# Phytanic acid

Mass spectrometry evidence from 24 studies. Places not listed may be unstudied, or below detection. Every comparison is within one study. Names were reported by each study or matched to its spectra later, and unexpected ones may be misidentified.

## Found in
blood plasma (Homo sapiens); 12 studies
blood serum (Homo sapiens); 4 studies
feces (Homo sapiens); 2 studies
liver (Bos grunniens); 1 study
jejunal contents (Bos taurus); 1 study
blood serum (Canis lupus familiaris); 1 study
feces (Mus musculus); 1 study
feces (Mus musculus with Chlamydia muridarum); 1 study
rumen fluid (Ovis aries); 1 study
colonic contents (Ovis aries); 1 study
grassland soil (microbial community); 1 study

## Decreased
EDTA blood plasma of adults; transplant recipients without GvHD (day 90) vs healthy sibling donors: 1.5x (n=31)
EDTA blood plasma of adults; transplant recipients at acute GvHD onset vs healthy sibling donors: 1.8x (n=12)